PS 18:1_18:1

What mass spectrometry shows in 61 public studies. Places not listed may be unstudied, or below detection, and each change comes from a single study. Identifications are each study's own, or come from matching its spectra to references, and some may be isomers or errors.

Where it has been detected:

• brain (Mus musculus)	5 studies
• cultured cells (Candida albicans)	2 studies
• CHO-K1 cells (Cricetulus griseus)	2 studies
• head (Drosophila melanogaster)	2 studies
• MDA-MB-231 cells (Homo sapiens)	2 studies
• A549 cells (Homo sapiens)	2 studies
• skin (Mus musculus)	2 studies
• embryo (Anopheles gambiae)	1 study
• whole organism (Caenorhabditis elegans)	1 study
• cultured cells (Candida glabrata)	1 study
• CHO-K1 GS cells (Cricetulus griseus)	1 study
• CHO-S cells (Cricetulus griseus)	1 study
• CHO DG44 cells (Cricetulus griseus)	1 study
• CHO-DXB11 cells (Cricetulus griseus)	1 study
• whole adult (Drosophila melanogaster)	1 study
• whole body (Drosophila melanogaster)	1 study
• HEK293 cells (Homo sapiens)	1 study
• CEM-T4 cells (Homo sapiens)	1 study
• Jurkat cells (Homo sapiens)	1 study
• MOLT-4 cells (Homo sapiens)	1 study
• ED cells (Homo sapiens)	1 study
• MT-4 cells (Homo sapiens)	1 study
• TL-Om1 cells (Homo sapiens)	1 study
• HEK293T cells (Homo sapiens)	1 study
• iPSC-derived brain organoids (Homo sapiens)	1 study
• LIM1215 cells (Homo sapiens)	1 study
• NCI-H460 cells (Homo sapiens)	1 study
• HEC-1-B cells (Homo sapiens)	1 study
• A549 cells (Homo sapiens with Alphainfluenzavirus influenzae)	1 study
• 786-O xenograft tumor (Homo sapiens with Mus musculus)	1 study
• cortical organoids (Homo sapiens)	1 study
• Ramos cells (Homo sapiens)	1 study
• urine (Homo sapiens)	1 study
• PC-3M cells (Homo sapiens)	1 study
• MCF-7 cells (Homo sapiens)	1 study
• H9 embryonic stem cells (Homo sapiens)	1 study
• OVCAR-8 cells (Homo sapiens)	1 study
• 786-O cells (Homo sapiens)	1 study
• PANC-1 cells (Homo sapiens)	1 study
• SW1990 cells (Homo sapiens)	1 study
• Panc 10.05 cells (Homo sapiens)	1 study
• ISE6 cells (Ixodes scapularis)	1 study
• ISE6 cells (Ixodes scapularis with Anaplasma phagocytophilum)	1 study
• ISE6 cells (Ixodes scapularis with Borrelia burgdorferi)	1 study
• ISE6 cells (Ixodes scapularis with Rickettsia buchneri)	1 study
• EO771 cells (Mus musculus)	1 study
• cancer-associated adipocytes (Mus musculus)	1 study
• bone marrow-derived osteoclasts (Mus musculus)	1 study
• medial prefrontal cortex (Mus musculus)	1 study
• BV-2 cells (Mus musculus)	1 study
• skin wound (Mus musculus)	1 study
• spleen B cells (Mus musculus)	1 study
• 4T1 tumor (Mus musculus)	1 study
• C2C12 cells (Mus musculus)	1 study
• milk (Mus musculus)	1 study
• renal proximal tubule cells (Mus musculus)	1 study
• lens fiber cells (Mus musculus)	1 study
• embryonic fibroblasts (Mus musculus)	1 study
• bone marrow-derived megakaryocytes (Mus musculus)	1 study
• cerebral cortex (Mus musculus)	1 study
• macrophages (Mus musculus)	1 study
• longissimus dorsi muscle (Ovis aries)	1 study
• skeletal muscle satellite cells (Ovis aries)	1 study
• cultured cells (Saccharomyces cerevisiae)	1 study
• placenta (Sus scrofa)	1 study
• larva (Tenebrio molitor)	1 study
• blubber (Tursiops truncatus)	1 study
• cultured cells (Yarrowia lipolytica)	1 study

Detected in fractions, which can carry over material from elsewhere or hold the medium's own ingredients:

• flight muscle, mitochondria (Drosophila melanogaster)	1 study
• brain, synaptic junctions (Mus musculus)	1 study

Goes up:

• megakaryocytes differentiated in culture with thrombopoietin from bone marrow cells of C57BL/6J mice | day 3 vs day 1 of megakaryocyte differentiation | 20-fold (n=3)
• megakaryocytes differentiated in culture with thrombopoietin from bone marrow cells of C57BL/6J mice | day 7 vs day 1 of megakaryocyte differentiation | 21-fold (n=3)
• Candida glabrata cells incubated in DMEM | ASN2 deletion vs wild type, both 3 h in DMEM | 1.9-fold (n=6)
• mitochondria isolated from flight muscle of adult Drosophila melanogaster (5 days post-eclosion) | muscle PSS overexpression vs driver control | 2-fold (n=3)
• early milk (lactation days 1-3 composite) of mouse dams | maternal MASLD with impaired litters vs control dams | 2.1-fold (n=17)
• early milk (lactation days 1-3 composite) of mouse dams | maternal MASLD with resilient litters vs control dams | 2-fold (n=18)
• biofilm-infected diabetic skin wound tissue of C57BL/6J mice | Rhein hydrogel vs vehicle | 2.9-fold (n=3)
• bodies (thorax and abdomen) of adult male Drosophila melanogaster (w1118CS) | high sugar diet (7 days) vs control diet, both fasted | 1.6-fold (n=5)

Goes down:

• Candida glabrata cells incubated in DMEM | ACAA1 deletion vs wild type, both 3 h in DMEM | 2.2-fold (n=6)
• heads of adult male Drosophila melanogaster (w1118CS) | high sugar diet (7 days) vs control diet, both refed with glucose | 2.1-fold (n=5)
• lenses of wild-type C57BL/6J mice | postnatal day 3 vs embryonic day 18 | 1.8-fold (n=4)